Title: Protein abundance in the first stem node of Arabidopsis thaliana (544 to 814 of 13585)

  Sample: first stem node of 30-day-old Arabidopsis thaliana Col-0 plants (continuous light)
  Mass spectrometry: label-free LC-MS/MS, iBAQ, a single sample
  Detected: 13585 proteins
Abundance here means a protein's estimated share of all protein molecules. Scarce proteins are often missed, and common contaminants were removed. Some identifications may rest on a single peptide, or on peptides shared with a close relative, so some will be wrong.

Large ribosomal subunit protein P2x (RPP2C): 0.036%; 6-phosphogluconate dehydrogenase, decarboxylating 3, chloroplastic (PGD3): 0.036%; Actin-depolymerizing factor 2 (ADF2): 0.036%; Photosystem II stability/assembly factor HCF136, chloroplastic (HCF136): 0.036%; ATP sulfurylase 4, chloroplastic (APS4): 0.036%; Germin-like protein subfamily 2 member 4 (GLP10): 0.036%; Ubiquitin-conjugating enzyme E2 variant 1C (UEV1C): 0.036%; Protein AIG2 B (AIG2B): 0.036%; Fructose-1,6-bisphosphatase, cytosolic (CYFBP): 0.036%; Ran-binding protein 1 homolog a (RANBP1A): 0.036%; Monodehydroascorbate reductase, chloroplastic/mitochondrial (MDAR5): 0.036%; Cytochrome B5 isoform D (CYTB5-D): 0.036%; Cytochrome b-c1 complex subunit 10, mitochondrial (UCRY): 0.036%; Adenylylsulfatase HINT1 (HINT1): 0.035%; Hydroxyacylglutathione hydrolase cytoplasmic (GLX2-2): 0.035%; 2,3-bisphosphoglycerate-independent phosphoglycerate mutase 1 (PGM1): 0.035%; Cytosolic calcium-binding protein 1 (CCaP1): 0.035%; Ferredoxin-3, chloroplastic (FD3): 0.035%; Small ribosomal subunit protein eS28x (RPS28C): 0.035%.
Bifunctional L-3-cyanoalanine synthase/cysteine synthase C1, mitochondrial (CYSC1): 0.035%; Small ribosomal subunit protein eS10x (RPS10C): 0.035%; Cytochrome b-c1 complex subunit 8-2, mitochondrial (UCRQ-2): 0.035%; Nascent polypeptide-associated complex subunit beta (At1g73230): 0.035%; Putative 4-hydroxy-4-methyl-2-oxoglutarate aldolase 2 (At5g16450): 0.035%; Photosystem II repair protein PSB27-H1, chloroplastic (PSB27-1): 0.035%; Early nodulin-like protein 9 (ENODL9): 0.035%; Clathrin light chain 2 (CLC2): 0.035%; Dirigent protein 20 (DIR20): 0.035%; Semialdehyde dehydrogenase family protein (At1g14810): 0.035%; Thioredoxin reductase 2 (NTR2): 0.035%; ATOZI1: 0.035%; (thale cress) hypothetical protein (At3g48140): 0.034%; Pyrophosphate--fructose 6-phosphate 1-phosphotransferase subunit beta 1 (PFP-BETA1): 0.034%; 14-3-3-like protein G-BOX factor 14 lambda (GRF6): 0.034%; Glutamate-1-semialdehyde 2,1-aminomutase 2, chloroplastic (GSA2): 0.034%; Proteasome subunit beta type-2-B (PBD2): 0.034%; Protein SIEVE ELEMENT OCCLUSION A (SEOA): 0.034%; Cysteine proteinase inhibitor 1 (CYS1): 0.034%.
UPF0603 protein At1g54780, chloroplastic (At1g54780): 0.034%; Cysteine synthase, mitochondrial (OASC): 0.034%; Proteasome subunit beta type-1 (PBF1): 0.034%; Glutathione reductase, cytosolic (At3g24170): 0.034%; Protein SIEVE ELEMENT OCCLUSION B (SEOB): 0.034%; Ras-related protein RABB1c (RABB1C): 0.034%; Succinate dehydrogenase [ubiquinone] flavoprotein subunit 1, mitochondrial (SDH1-1): 0.033%; Fructose-bisphosphate aldolase 6, cytosolic (FBA6): 0.033%; Coatomer subunit gamma (At4g34450): 0.033%; 3-hydroxyacyl-[acyl-carrier-protein] dehydratase (At5g10160): 0.033%; D-3-phosphoglycerate dehydrogenase 2, chloroplastic (PGDH2): 0.033%; Large ribosomal subunit protein eL30y (RPL30B): 0.033%; Cyclase-like protein 1 (CYCLASE1): 0.033%; Probable fructokinase-6, chloroplastic (At1g66430): 0.033%; Dienelactone hydrolase domain-containing protein (At3g23600): 0.033%; Photosynthetic NDH subunit of lumenal location 5, chloroplastic (PNSL5): 0.033%; LysM domain-containing GPI-anchored protein 1 (LYM1): 0.033%; Pectin acetylesterase 7 (PAE7): 0.033%; Cytochrome c oxidase subunit 2 (COX2): 0.033%.
Acyl-CoA-binding domain-containing protein 6 (ACBP6): 0.033%; ATP-citrate synthase alpha chain protein 3 (ACLA-3): 0.033%; AT4G16450: 0.032%; protein-synthesizing GTPase (At1g04170): 0.032%; Photosystem II 5 kDa protein, chloroplastic (PSBT): 0.032%; Long chain acyl-CoA synthetase 4 (LACS4): 0.032%; Early nodulin-like protein 2 (ENODL2): 0.032%; Peroxidase 67 (PER67): 0.032%; Ankyrin repeat domain-containing protein 2B (AKR2B): 0.032%; Ras-related protein RABH1b (RABH1B): 0.032%; Cytochrome c-1 (CYTC-1): 0.032%; PsbP-like protein 1, chloroplastic (PPL1): 0.032%; AT1G51400: 0.032%; Large ribosomal subunit protein eL19y (RPL19C): 0.032%; Dihydrolipoyllysine-residue succinyltransferase component of 2-oxoglutarate dehydrogenase complex 1, mitochondrial (At5g55070): 0.032%; Subtilisin-like protease SBT4.1 (SBT4.1): 0.032%; V-type proton ATPase subunit a3 (VHA-a3): 0.032%; Malate dehydrogenase 2, peroxisomal (PMDH2): 0.031%; Clathrin light chain 1 (At2g20760): 0.031%.
NADH dehydrogenase [ubiquinone] 1 alpha subcomplex subunit 9, mitochondrial (At2g20360): 0.031%; Large ribosomal subunit protein P2y (RPP2B): 0.031%; ATTLL1: 0.031%; Synaptotagmin-1 (SYT1): 0.031%; Heat shock 70 kDa protein 3 (HSP70-3): 0.031%; Thylakoid lumenal 29 kDa protein, chloroplastic (TL29): 0.031%; Pyruvate dehydrogenase E1 component subunit alpha-2, mitochondrial (IAR4): 0.031%; ATPase b'-subunit (At4g32260): 0.031%; Phosphomannomutase (PMM): 0.031%; PYK10-binding protein 1 (PBP1): 0.031%; Dihydrolipoyllysine-residue acetyltransferase component 2 of pyruvate dehydrogenase complex, mitochondrial (At3g13930): 0.031%; Proteasome subunit alpha type-5-A (PAE1): 0.031%; Prohibitin-3, mitochondrial (PHB3): 0.031%; Monocopper oxidase-like protein SKU5 (SKU5): 0.031%; Glyoxylate/succinic semialdehyde reductase 1 (GLYR1): 0.031%; Subtilisin-like protease SBT1.4 (SBT1.4): 0.031%; Protein LURP-one-related 15 (At5g01750): 0.031%; Major latex protein, putative (At3g26450): 0.03%; Non-specific lipid transfer protein GPI-anchored 1 (LTPG1): 0.03%.
Large ribosomal subunit protein uL14c (rpl14): 0.03%; EP1-like glycoprotein 2 (At1g78830): 0.03%; Aldose 1-epimerase (At3g17940): 0.03%; Probable aquaporin PIP1-4 (PIP1.4): 0.03%; Small ribosomal subunit protein eS25w (RPS25E): 0.03%; 26S proteasome non-ATPase regulatory subunit 14 homolog (RPN11): 0.03%; Large ribosomal subunit protein uL2cz/uL2cy (rpl2-A): 0.03%; Gamma carbonic anhydrase 3, mitochondrial (GAMMACA3): 0.03%; 14-3-3-like protein GF14 chi (GRF1): 0.03%; sks4: 0.03%; Dihydrolipoyl dehydrogenase 2, chloroplastic (LPD2): 0.03%; Chitinase-like protein 2 (CTL2): 0.03%; T-complex protein 1 subunit beta (CCT2): 0.03%; Glucan endo-1,3-beta-glucosidase 10 (At5g42100): 0.03%; Proteasome subunit alpha type-7-A (PAD1): 0.03%; Protein disulfide isomerase-like 1-4 (PDIL1-4): 0.03%; Probable phospholipid hydroperoxide glutathione peroxidase 6, mitochondrial (GPX6): 0.03%; Phenylalanine ammonia-lyase 2 (PAL2): 0.03%; Malate dehydrogenase [NADP], chloroplastic (At5g58330): 0.03%.
Sorbitol dehydrogenase (SDH): 0.03%; Proteasome subunit alpha type-6-B (PAA2): 0.029%; Ran-binding protein 1 homolog b (RANBP1B): 0.029%; Protein ASPARTIC PROTEASE IN GUARD CELL 1 (ASPG1): 0.029%; Pyridoxal 5'-phosphate synthase subunit PDX1.3 (PDX13): 0.029%; Calvin cycle protein CP12-1, chloroplastic (CP12-1): 0.029%; Plastid-lipid-associated protein 6, chloroplastic (PAP6): 0.029%; Glyceraldehyde-3-phosphate dehydrogenase GAPC2, cytosolic (GAPC2): 0.029%; Small ribosomal subunit protein uS5y/uS5u/uS5v (RPS2B): 0.029%; Cytochrome P450 98A3 (CYP98A3): 0.029%; (thale cress) hypothetical protein (At5g24165): 0.029%; PLASMODESMATA CALLOSE-BINDING PROTEIN 1 (PDCB1): 0.029%; Hexokinase-1 (HXK1): 0.029%; Diaminopimelate decarboxylase 2, chloroplastic (LYSA2): 0.029%; Mannose-1-phosphate guanylyltransferase 1 (CYT1): 0.029%; Aspartyl protease family protein At5g10770 (At5g10770): 0.029%; Laccase-4 (IRX12): 0.029%; Proteasome subunit alpha type-1-A (PAF1): 0.029%; Basic blue protein (ARPN): 0.028%.
Probable N-acetyl-gamma-glutamyl-phosphate reductase, chloroplastic (At2g19940): 0.028%; Cytochrome b-c1 complex subunit 6-1, mitochondrial (QCR6-1): 0.028%; UDP-D-apiose/UDP-D-xylose synthase 2 (AXS2): 0.028%; Small ribosomal subunit protein eS7z (RPS7A): 0.028%; Protein EXORDIUM-like 4 (EXL4): 0.028%; S-alkyl-thiohydroximate lyase SUR1 (SUR1): 0.028%; Probable alpha-mannosidase At5g13980 (At5g13980): 0.028%; At2g21530 (At2g21530): 0.028%; Cytochrome b-c1 complex subunit 9, mitochondrial (QCR9): 0.028%; Jacalin-related lectin 22 (JAL22): 0.028%; AT5G08060: 0.028%; Proteasome subunit beta type-4 (PBG1): 0.028%; Probable beta-D-xylosidase 7 (BXL7): 0.028%; Early nodulin-like protein 14 (ENODL14): 0.028%; Nucleoside diphosphate kinase III, chloroplastic/mitochondrial (NDPK3): 0.028%; ATP synthase epsilon chain, chloroplastic (atpE): 0.028%; Alpha-L-arabinofuranosidase 1 (ASD1): 0.028%; Succinate dehydrogenase [ubiquinone] iron-sulfur subunit 1, mitochondrial (SDH2-1): 0.028%; Myrosinase-binding protein 2 (F-ATMBP): 0.028%.
Large ribosomal subunit protein eL28y (RPL28C): 0.028%; Lactoylglutathione lyase (At1g08110): 0.027%; Probable aquaporin PIP2-6 (PIP2-6): 0.027%; Homoserine kinase (HSK): 0.027%; Calmodulin-6 (CAM6): 0.027%; glucose-6-phosphate 1-epimerase (At4g25900): 0.027%; AT1G41830 protein (At1g41830): 0.027%; 2-oxoglutarate dehydrogenase, E1 subunit-like protein (At3g55410): 0.027%; 3-oxo-Delta(4,5)-steroid 5-beta-reductase (VEP1): 0.027%; At1g04040/F21M11_2 (At1g04040): 0.027%; Peptidyl-prolyl cis-trans isomerase CYP19-4 (CYP19-4): 0.027%; Small ribosomal subunit protein uS10y (RPS20B): 0.027%; Small ribosomal subunit protein uS3c (rps3): 0.027%; Coatomer subunit alpha-1 (At1g62020): 0.027%; Allene oxide synthase, chloroplastic (CYP74A): 0.027%; Pectinesterase/pectinesterase inhibitor 18 (PME18): 0.027%; Uncharacterized GPI-anchored protein At3g06035 (At3g06035): 0.027%; Large ribosomal subunit protein uL5c (RPL5): 0.027%; AT5g66420/K1F13_7 (At5g66420): 0.027%.
Xylose isomerase (XYLA): 0.027%; Chloroplast envelope quinone oxidoreductase homolog (CEQORH): 0.027%; Transmembrane 9 superfamily member 12 (TMN12): 0.027%; UDP-glucose 6-dehydrogenase 3 (UGD3): 0.027%; Probable histone H2AXb (At1g54690): 0.027%; ATP-dependent Clp protease proteolytic subunit 5, chloroplastic (CLPP5): 0.027%; CBBY-like protein (CBBY): 0.027%; MD-2-related lipid recognition domain-containing protein / ML domain-containing protein (At3g11780): 0.026%; Ribose-phosphate pyrophosphokinase 4 (PRS4): 0.026%; Proline--tRNA ligase, cytoplasmic (At3g62120): 0.026%; Cyclase-associated protein 1 (CAP1): 0.026%; NADPH-dependent alkenal/one oxidoreductase, chloroplastic (AOR): 0.026%; Leucine-rich repeat (LRR) family protein (At1g33590): 0.026%; Glucan endo-1,3-beta-glucosidase, acidic isoform (BG2): 0.026%; Large ribosomal subunit protein bL12cx (RPL12C): 0.026%; Spermidine synthase 1 (SPDSYN1): 0.026%; 3'(2'),5'-bisphosphate nucleotidase 1 (SAL1): 0.026%; Subtilisin-like protease SBT1.7 (SBT1.7): 0.026%; N-(5'-phosphoribosyl)anthranilate isomerase 1, chloroplastic (PAI1): 0.026%.
Porphobilinogen deaminase, chloroplastic (HEMC): 0.026%; Large ribosomal subunit protein uL6c (RPL6): 0.026%; Tubulin beta-1 chain (TUBB1): 0.026%; DUF3700 domain-containing protein (At5g43830): 0.026%; N-acyl-aliphatic-L-amino acid amidohydrolase (At4g38220): 0.026%; Transmembrane 9 superfamily member 9 (TMN9): 0.026%; 2-methyl-6-phytyl-1,4-hydroquinone methyltransferase, chloroplastic (VTE3): 0.026%; Gamma carbonic anhydrase-like 1, mitochondrial (GAMMACAL1): 0.026%; Ferredoxin--nitrite reductase, chloroplastic (NIR1): 0.026%; Large ribosomal subunit protein uL4z (RPL4A): 0.026%; IAA-amino acid hydrolase ILR1-like 4 (ILL4): 0.026%; Soluble inorganic pyrophosphatase 2 (PPA2): 0.026%; (thale cress) hypothetical protein (At5g44720): 0.026%; Expansin-A1 (EXPA1): 0.026%; Outer envelope pore protein 16-3, chloroplastic/mitochondrial (OEP163): 0.026%; DNA repair RAD52-like protein 2, chloroplastic (RAD52-2): 0.026%; Coatomer subunit beta'-2 (At1g52360): 0.026%; Alanine--glyoxylate aminotransferase 2 homolog 1, mitochondrial (AGT2): 0.026%; Putative cytochrome P450 protein (At4g22690): 0.026%.
3-hydroxyisobutyryl-CoA hydrolase-like protein 5 (At1g06550): 0.026%; 14-3-3-like protein GF14 omega (GRF2): 0.026%; Pyruvate kinase (At2g36580): 0.026%; Large ribosomal subunit protein uL1c (RPL1): 0.026%; Polyadenylate-binding protein 2 (PAB2): 0.026%; Delta-1-pyrroline-5-carboxylate dehydrogenase 12A1, mitochondrial (ALDH12A1): 0.025%; Tubulin beta-8 chain (TUBB8): 0.025%; Methylesterase 2 (MES2): 0.025%; AT4G23895 protein (At4g23895): 0.025%; Uncharacterized protein At1g08160 (At1g08160): 0.025%; MLP-like protein 423 (MLP423): 0.025%; Ras-related protein RABG3f (RABG3F): 0.025%; Large ribosomal subunit protein bL9c (RPL9): 0.025%; Probable sucrose-phosphatase 2 (SPP2): 0.025%; Transmembrane protein (At4g00585): 0.025%; Beta-D-xylosidase 4 (BXL4): 0.025%; AT5G04750: 0.025%; 3-oxoacyl-[acyl-carrier-protein] reductase, chloroplastic (At1g24360): 0.025%; Cytochrome b561 and DOMON domain-containing protein At3g25290 (At3g25290): 0.025%.
Non-specific lipid transfer protein GPI-anchored 6 (LTPG6): 0.025%; Thylakoid lumenal 17.4 kDa protein, chloroplastic (TL17): 0.025%; Citrate synthase 4, mitochondrial (CSY4): 0.025%; Villin-2 (VLN2): 0.025%; Large ribosomal subunit protein eL36z (RPL36A): 0.025%; Thiol protease aleurain (ALEU): 0.025%; Mitochondrial outer membrane protein porin 4 (VDAC4): 0.025%; Biotin carboxylase, chloroplastic (CAC2): 0.025%; Protein CURVATURE THYLAKOID 1A, chloroplastic (CURT1A): 0.025%; T-complex protein 1 subunit eta (CCT7): 0.025%; Phosphoenolpyruvate carboxylase 2 (PPC2): 0.025%; Proteasome subunit beta type-5-A (PBE1): 0.025%; Methylmalonate-semialdehyde dehydrogenase [acylating], mitochondrial (ALDH6B2): 0.025%; Pectin acetylesterase 11 (PAE11): 0.025%; Probable voltage-gated potassium channel subunit beta (KAB1): 0.025%; Ras-related protein RABE1c (RABE1C): 0.025%; Phosphoglycerate kinase 2, chloroplastic (At1g56190): 0.025%; Peptidyl-prolyl cis-trans isomerase FKBP15-1 (FKBP15-1): 0.025%; Dirigent protein 6 (DIR6): 0.024%.
Hyperosmolality-gated Ca2+ permeable channel 3.1 (OSCA3.1): 0.024%; Large ribosomal subunit protein uL13z (RPL13AA): 0.024%; Large ribosomal subunit protein eL37x (RPL37C): 0.024%; Dehydrin ERD10 (ERD10): 0.024%; Nitrilase 3 (NIT3): 0.024%; Small ribosomal subunit protein cS22 (PSRP2): 0.024%; Large ribosomal subunit protein bL31c (RPL31): 0.024%; Cytochrome b5 isoform B (CYTB5-B): 0.024%; AT1G07750 protein (At1g07750): 0.024%; Transketolase-2, chloroplastic (TKL-2): 0.024%; Alkaline-phosphatase-like family protein (At4g29680): 0.024%; Laccase-12 (LAC12): 0.024%; Mitochondrial uncoupling protein 1 (PUMP1): 0.024%; Universal stress protein PHOS34 (PHOS34): 0.024%; Eukaryotic translation initiation factor 3 subunit F (TIF3F1): 0.024%; Patellin-4 (PATL4): 0.024%; Alpha-galactosidase 1 (AGAL1): 0.024%; RmlC-like jelly roll fold protein (At1g19130): 0.024%; Cysteine proteinase inhibitor 6 (CYS6): 0.024%.
Protein MET1, chloroplastic (MET1): 0.024%; 14-3-3-like protein GF14 nu (GRF7): 0.024%; Acyl carrier protein 2, mitochondrial (MTACP2): 0.024%; Cysteine proteinase inhibitor 4 (CYS4): 0.024%; Chlorophyll a-b binding protein CP29.3, chloroplastic (LHCB4.3): 0.024%.